**6-Bromotryptophan**

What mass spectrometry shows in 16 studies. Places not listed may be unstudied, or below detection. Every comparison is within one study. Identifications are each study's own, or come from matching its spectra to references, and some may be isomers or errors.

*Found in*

* blood plasma (Homo sapiens) — 9 studies
* blood serum (Homo sapiens) — 5 studies
* urine (Homo sapiens) — 2 studies
* blood serum (Rattus norvegicus) — 1 study
* blood serum (Sus scrofa) — 1 study